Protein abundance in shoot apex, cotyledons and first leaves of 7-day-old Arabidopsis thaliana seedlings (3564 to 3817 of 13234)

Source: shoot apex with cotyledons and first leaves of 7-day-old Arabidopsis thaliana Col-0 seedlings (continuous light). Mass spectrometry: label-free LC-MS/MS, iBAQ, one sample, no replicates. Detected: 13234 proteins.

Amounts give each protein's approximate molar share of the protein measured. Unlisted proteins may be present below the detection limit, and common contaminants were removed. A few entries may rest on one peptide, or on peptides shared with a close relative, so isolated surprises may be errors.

Dentin sialophosphoprotein-like protein (At3g54760): 23 ppm; Peptidyl-tRNA hydrolase, chloroplastic (At1g18440): 23 ppm; Transcription factor bHLH81 (BHLH81): 23 ppm; Cytosolic sulfotransferase 11 (SOT11): 23 ppm; Uncharacterized methyltransferase At2g41040, chloroplastic (At2g41040): 23 ppm; AT2G01190 protein (At2g01190): 23 ppm; Cell division cycle 5-like protein (CDC5): 23 ppm; Dolichyl-diphosphooligosaccharide--protein glycosyltransferase subunit STT3B (STT3B): 23 ppm; Probable cytochrome c oxidase subunit 5C-1 (At2g47380): 23 ppm; At1g77550 (At1g77550): 23 ppm; Cellulose synthase-like protein E1 (CSLE1): 22 ppm; Probable inactive receptor kinase At1g27190 (At1g27190): 22 ppm; GDSL esterase/lipase At5g03610 (At5g03610): 22 ppm; At1g80930/F23A5_23 (At1g80930): 22 ppm; AT5G15802: 22 ppm; Vesicle-associated membrane protein 714 (VAMP714): 22 ppm; Probable thionin-2.4 (At1g66100): 22 ppm; RAN GTPase-activating protein 2 (RANGAP2): 22 ppm; Protein VTE6, chloroplastic (VTE6): 22 ppm; DNA repair protein recA homolog 1, chloroplastic (RECA): 22 ppm; U4/U6 small nuclear ribonucleoprotein Prp31 homolog (PRP31): 22 ppm; Cytochrome b-c1 complex subunit 6-1, mitochondrial (QCR6-1): 22 ppm; Protein COFACTOR ASSEMBLY OF COMPLEX C SUBUNIT B CCB3, chloroplastic (CCB3): 22 ppm; 1-acyl-sn-glycerol-3-phosphate acyltransferase (At1g64355): 22 ppm; Cell division topological specificity factor homolog, chloroplastic (MINE1): 22 ppm.
GATA zinc finger protein (At3g52610): 22 ppm; Interactor of constitutive active ROPs 3 (ICR3): 22 ppm; Mitochondrial import inner membrane translocase subunit TIM50 (TIM50): 22 ppm; Dihydrolipoyllysine-residue succinyltransferase component of 2-oxoglutarate dehydrogenase complex 2, mitochondrial (At4g26910): 22 ppm; Probable galactinol--sucrose galactosyltransferase 2 (RFS2): 22 ppm; ABC transporter F family member 5 (ABCF5): 22 ppm; Eukaryotic translation initiation factor 5A-3 (ELF5A-3): 22 ppm; 2-dehydro-3-deoxyphosphooctonate aldolase 2 (KDSA2): 22 ppm; Flavin mononucleotide hydrolase 1, chloroplatic (FHY1): 22 ppm; Light-harvesting complex-like protein OHP1, chloroplastic (OHP1): 22 ppm; Signal peptidase complex subunit 3A (At3g05230): 22 ppm; Exocyst complex component SEC5A (SEC5A): 22 ppm; Probable methyltransferase PMT9 (At5g14430): 22 ppm; AT1G64430 protein (At1g64430): 22 ppm; cAMP-regulated phosphoprotein 19-related protein (At1g69510): 22 ppm; Probable galactinol--sucrose galactosyltransferase 5 (RFS5): 22 ppm; Nucleolar histone methyltransferase-related protein (At2g40020): 22 ppm; Small ribosomal subunit protein uS11m (NFD3): 22 ppm; Appr-1-p processing enzyme family protein (At2g40600): 22 ppm; Protein EXORDIUM-like 4 (EXL4): 22 ppm; Sorting nexin 1 (SNX1): 22 ppm; Cytochrome P450 86A2 (CYP86A2): 22 ppm; Beta-1,3-glucanase-like protein (At5g42720): 22 ppm; Ribosome biogenesis protein BOP1 homolog (BOP1): 22 ppm; Metal ion-binding protein (At3g62010): 22 ppm.
Xyloglucan endotransglucosylase/hydrolase protein 31 (XTH31): 22 ppm; Plant UBX domain-containing protein 8 (PUX8): 22 ppm; Ras-related protein RABD2a (RABD2A): 22 ppm; Rac-like GTP-binding protein ARAC6 (ARAC6): 22 ppm; Exocyst complex component SEC6 (SEC6): 22 ppm; Golgin candidate 6 (GC6): 22 ppm; Nuclear pore complex protein NUP155 (NUP155): 22 ppm; AT5G42000: 22 ppm; Protein CANDIDATE G-PROTEIN COUPLED RECEPTOR 7 (CAND7): 22 ppm; Probable inactive receptor kinase At2g26730 (At2g26730): 22 ppm; Glutathione hydrolase 1 (GGT1): 22 ppm; (thale cress) hypothetical protein (At3g07568): 22 ppm; Protein PAM68, chloroplastic (PAM68): 22 ppm; GDSL esterase/lipase At1g28580 (At1g28580): 22 ppm; At3g17160 (At3g17160): 22 ppm; Uncharacterized protein At2g34200 (At2g34200): 22 ppm; Transmembrane 9 superfamily member 2 (TMN2): 22 ppm; UDP-glycosyltransferase 71B7 (UGT71B7): 22 ppm; 3-methyl-2-oxobutanoate hydroxymethyltransferase 1, mitochondrial (KPHMT1): 22 ppm; Glycine-rich RNA-binding protein RZ1C (RZ1C): 22 ppm; (thale cress) hypothetical protein (At2g25670): 22 ppm; Uncharacterized protein At4g03200 (At4g03200): 22 ppm; NAD(P)-binding Rossmann-fold superfamily protein (At4g00560): 22 ppm; Mitochondrial substrate carrier family protein (At5g15640): 22 ppm; Diphthine--ammonia ligase (At3g04480): 22 ppm.
High mobility group B protein 4 (HMGB4): 22 ppm; Nucleobase-ascorbate transporter 6 (NAT6): 22 ppm; Uncharacterized TPR repeat-containing protein At1g05150 (At1g05150): 22 ppm; Dihydroneopterin aldolase 2 (FOLB2): 22 ppm; Peptide methionine sulfoxide reductase A1 (MSRA1): 22 ppm; 50S ribosomal protein L34 (At1g29040): 22 ppm; Small ribosomal subunit protein mS75 (GCD1): 22 ppm; Oligouridylate-binding protein 1A (UBP1A): 22 ppm; ATP-dependent zinc metalloprotease FTSH 9, chloroplastic (FTSH9): 22 ppm; 50S ribosomal protein L20 (At1g16740): 22 ppm; ABC transporter I family member 20 (ABCI20): 22 ppm; Kinetochore protein (At1g02960): 22 ppm; (thale cress) hypothetical protein (At5g23400): 22 ppm; (thale cress) hypothetical protein (At1g18660): 22 ppm; YTH domain-containing family protein (At3g13060): 21 ppm; Phenylcoumaran benzylic ether reductase 1 (PCBER1): 21 ppm; Expressed protein (At1g23600): 21 ppm; Carbon catabolite repressor protein 4 homolog 4 (CCR4-4): 21 ppm; Beta-amylase 1, chloroplastic (BAM1): 21 ppm; Protein-ribulosamine 3-kinase, chloroplastic (At3g61080): 21 ppm; Deaminated glutathione amidase, chloroplastic/cytosolic (NLP2): 21 ppm; At2g19385 (At2g19385): 21 ppm; Mitogen-activated protein kinase kinase 1 (MKK1): 21 ppm; Peroxisome biogenesis protein 5 (PEX5): 21 ppm; At1g32160/F3C3_6 (At1g32160): 21 ppm.
tRNA (guanine(26)-N(2))-dimethyltransferase 1 (At5g15810): 21 ppm; Organelle RRM domain-containing protein 2, mitochondrial (ORRM2): 21 ppm; Probable ribosome-binding factor A, chloroplastic (At4g34730): 21 ppm; At4g34150 (At4g34150): 21 ppm; Serine/arginine-rich SC35-like splicing factor SCL30 (SCL30): 21 ppm; AT4G169907: 21 ppm; AT2G20930 protein (At2g20930): 21 ppm; Clathrin interactor EPSIN 2 (EPSIN2): 21 ppm; Sorting nexin 2A (SNX2A): 21 ppm; Uncharacterized protein AT4g13350 (At4g13350): 21 ppm; AT3G61540: 21 ppm; (thale cress) hypothetical protein (At3g18790): 21 ppm; CASP-like protein 1E2 (At4g15620): 21 ppm; TIP41-like protein (TIP41L): 21 ppm; Anthocyanin acyltransferase-like protein (At3g29635): 21 ppm; Bifunctional TH2 protein, mitochondrial (TH2): 21 ppm; Dihydropyrimidinase (PYD2): 21 ppm; DUF7734 domain-containing protein (At2g01755): 21 ppm; Glycosyltransferase-like KOBITO 1 (ELD1): 21 ppm; Ribosome biogenesis regulatory protein homolog (At2g37990): 21 ppm; Phenylalanine ammonia-lyase 2 (PAL2): 21 ppm; Protein S-acyltransferase 24 (PAT24): 21 ppm; Serine acetyltransferase 5 (SAT5): 21 ppm; Serine/arginine-rich splicing factor RSZ22A (RSZ22A): 21 ppm; Hypersensitive-induced response protein 1 (HIR1): 21 ppm.
Chaperone protein dnaJ 15 (ATJ15): 21 ppm; Small nuclear ribonucleoprotein SmD3a (SMD3A): 21 ppm; Casein kinase II subunit alpha-3 (CKA3): 21 ppm; Sugar transport protein 1 (STP1): 21 ppm; Alpha/beta-Hydrolases superfamily protein (At3g10840): 21 ppm; Pentatricopeptide repeat-containing protein At3g04760, chloroplastic (At3g04760): 21 ppm; UDP-glycosyltransferase 79B2 (UGT79B2): 21 ppm; FACT complex subunit SPT16 (SPT16): 21 ppm; 16 kDa phloem protein 2 (PP16-2): 21 ppm; 3-dehydroquinate synthase (At3g28760): 21 ppm; Formyltetrahydrofolate deformylase 1, mitochondrial (PURU1): 21 ppm; Phosphoglycolate phosphatase 2 (PGLP2): 21 ppm; COP9 signalosome complex subunit 6a (CSN6A): 21 ppm; Inosine-5'-monophosphate dehydrogenase 1 (IMPDH): 21 ppm; E3 ubiquitin-protein ligase BRE1-like 1 (HUB1): 21 ppm; Uncharacterized protein (At4g16180): 21 ppm; Uric acid degradation bifunctional protein TTL (TTL): 21 ppm; Peptide N-acetyl-beta-D-glucosaminyl asparaginase amidase A N-terminal domain-containing protein (At3g14920): 21 ppm; Ornithine aminotransferase, mitochondrial (DELTA-OAT): 21 ppm; AT5G47860: 21 ppm; ER membrane protein complex subunit-like protein (DUF2012) (At2g25310): 21 ppm; Disease resistance protein RPP8 (RPP8): 21 ppm; Putative calcium-transporting ATPase 11, plasma membrane-type (ACA11): 21 ppm; 26S proteasome non-ATPase regulatory subunit 2 homolog B (RPN1B): 21 ppm; La-related protein 6B (LARP6B): 21 ppm.
ABC transporter G family member 12 (ABCG12): 21 ppm; Probable protein phosphatase 2C 58 (At4g28400): 21 ppm; GRR1-like protein 1 (GRH1): 21 ppm; E3 ubiquitin-protein ligase RNF170 (At1g22510): 21 ppm; Nuclear protein-like (At5g64270): 21 ppm; Outer envelope pore protein 24A, chloroplastic (OEP24A): 21 ppm; Shikimate kinase 2, chloroplastic (SK2): 21 ppm; Myb-like protein X (At4g33740): 21 ppm; Pentatricopeptide repeat-containing protein At5g04810, chloroplastic (PPR4): 21 ppm; DNL-type domain-containing protein (At1g68730): 21 ppm; Probable eukaryotic translation initiation factor 5-1 (At1g36730): 21 ppm; AT1G48550: 21 ppm; tRNA-dihydrouridine(47) synthase [NAD(P)(+)]-like (At4g38890): 21 ppm; Small ribosomal subunit protein uS9m (RPS9M): 21 ppm; Small ribosomal subunit protein eS17w (RPS17D): 21 ppm; Isopentenyl-diphosphate delta-isomerase (At5g55610): 21 ppm; beta-galactosidase (At3g54440): 21 ppm; Small ribosomal subunit protein mS29 (At1g16870): 21 ppm; Protein PLANT CADMIUM RESISTANCE 10 (PCR10): 21 ppm; Vesicle-associated membrane protein 727 (VAMP727): 21 ppm; NADH dehydrogenase [ubiquinone] 1 beta subcomplex subunit 10-B (At3g18410): 21 ppm; At3g17770 (At3g17770): 21 ppm; Small ribosomal subunit protein mS47 (At4g31810): 21 ppm; Uncharacterized protein (At1g02816): 21 ppm; Molybdopterin synthase sulfur carrier subunit (At4g10100): 21 ppm.
AT5G66860: 21 ppm; Protein IQ-DOMAIN 31 (IQD31): 20 ppm; Amine oxidase [copper-containing] zeta, peroxisomal (CuAOzeta): 20 ppm; Cullin-4 (CUL4): 20 ppm; Peptide methionine sulfoxide reductase B5 (MSRB5): 20 ppm; Probable uridine nucleosidase 2 (URH2): 20 ppm; Autophagy-related protein 8a (ATG8A): 20 ppm; Ubiquitin-conjugating enzyme E2 1 (UBC1): 20 ppm; Thymidylate kinase (ZEU1): 20 ppm; Diacylglycerol kinase 3 (DGK3): 20 ppm; Cysteine proteinase inhibitor 5 (CYS5): 20 ppm; Plastidic glucose transporter 4 (At5g16150): 20 ppm; Importin subunit alpha-3 (IMPA3): 20 ppm; Splicing factor Cactin (CTN): 20 ppm; peptidyl-tRNA hydrolase (At5g16870): 20 ppm; Ankyrin repeat family protein (At4g19150): 20 ppm; RNA pseudouridine synthase 6, chloroplastic (At4g21770): 20 ppm; Protein-L-isoaspartate O-methyltransferase 1 (PIMT1): 20 ppm; Lariat debranching enzyme (DBR1): 20 ppm; Transducin family protein (At4g03020): 20 ppm; BRISC and BRCA1-A complex member 2 (At5g42470): 20 ppm; 4-hydroxy-tetrahydrodipicolinate reductase 2, chloroplastic (DAPB2): 20 ppm; EH domain-containing protein 1 (EHD1): 20 ppm; Alpha-mannosidase 2 (GMII): 20 ppm; Probable pre-mRNA-splicing factor ATP-dependent RNA helicase DEAH9 (At4g18465): 20 ppm.
Phytochromobilin:ferredoxin oxidoreductase, chloroplastic (HY2): 20 ppm; B3 domain-containing protein REM19 (REM19): 20 ppm; RNA pseudouridine synthase 2, chloroplastic (At1g76050): 20 ppm; Glucan endo-1,3-beta-glucosidase 3 (At2g01630): 20 ppm; External alternative NAD(P)H-ubiquinone oxidoreductase B1, mitochondrial (NDB1): 20 ppm; 3-oxoacyl-[acyl-carrier-protein] reductase (At5g10050): 20 ppm; Excitatory amino acid transporter (At4g20150): 20 ppm; AT-rich interactive domain protein (At1g73885): 20 ppm; Nudix hydrolase 7 (NUDT7): 20 ppm; Uncharacterized protein At3g21300 (At3g21300): 20 ppm; AT3G11450: 20 ppm; Protein transport protein SEC24 C (SEC24C): 20 ppm; Protein MULTIPLE CHLOROPLAST DIVISION SITE 1 (MCD1): 20 ppm; Glucan endo-1,3-beta-glucosidase 12 (At4g29360): 20 ppm; Tyrosine--tRNA ligase 1, cytoplasmic (At2g33840): 20 ppm; Flavonol 3-O-glucosyltransferase UGT71C4 (UGT71C4): 20 ppm; Histidine-containing phosphotransfer protein 2 (AHP2): 20 ppm; Protein PTST homolog 3, chloroplastic (PTST): 20 ppm; Chromatin remodeling protein EBS (EBS): 20 ppm; PHD finger protein ALFIN-LIKE 7 (AL7): 20 ppm; UDP-glycosyltransferase 79B3 (UGT79B3): 20 ppm; Putative transferase At4g12130, mitochondrial (At4g12130): 20 ppm; Phytoene synthase 1, chloroplastic (PSY1): 20 ppm; Heavy metal-associated isoprenylated plant protein 39 (HIPP39): 20 ppm; Zinc finger CCCH domain-containing protein 21 (At2g20280): 20 ppm.
Plasmodesmata-located protein 2 (PDLP2): 20 ppm; Calcium-dependent protein kinase 21 (CPK21): 20 ppm; Glycerol-3-phosphate dehydrogenase [NAD(+)] 2, chloroplastic (GLY1): 20 ppm; Citrate synthase 3, peroxisomal (CSY3): 20 ppm; AT5G64670: 20 ppm; Phosphatidylinositol-specific phospholipase C X domain-containing protein (At4g34920): 20 ppm; Protein RESISTANCE TO PHYTOPHTHORA 1, chloroplastic (RPH1): 20 ppm; Protein REDUCED CHLOROPLAST COVERAGE 3 (REC3): 20 ppm; CYP706A5 (At4g12310): 20 ppm; Fibrillin-5, chloroplastic (FBN5): 20 ppm; Large ribosomal subunit protein uL13w (RPL13AD): 20 ppm; Cyclin-dependent kinases regulatory subunit 1 (CKS1): 20 ppm; Uridine nucleosidase 1 (URH1): 20 ppm; Translation initiation factor eIF2B subunit alpha (At1g72340): 20 ppm; 2,3-bisphosphoglycerate-independent phosphoglycerate mutase (At3g53470): 20 ppm; Uncharacterized protein At3g19990 (At3g19990): 20 ppm; Dehydrogenase/reductase SDR family member FEY (FEY): 20 ppm; tRNA pseudouridine(55) synthase (At5g14460): 20 ppm; small monomeric GTPase (At3g62560): 20 ppm; Amine oxidase [copper-containing] gamma 2 (CuAOgamma2): 20 ppm; Phytochrome-associated serine/threonine-protein phosphatase 1 (FYPP1): 20 ppm; UDP-glucuronate 4-epimerase 1 (GAE1): 20 ppm; Integral membrane HRF1 family protein (At3g59500): 20 ppm; Nuclear-pore anchor (NUA): 20 ppm; Small ribosomal subunit protein mS78 (rPPR3a) (At1g55890): 20 ppm.
Protein ACTIVITY OF BC1 COMPLEX KINASE 3, chloroplastic (ABC1K3): 20 ppm; Non-specific lipid transfer protein GPI-anchored 11 (LTPG11): 20 ppm; (thale cress) hypothetical protein (At1g05270): 20 ppm; T12C22.21 protein (At1g44920): 20 ppm.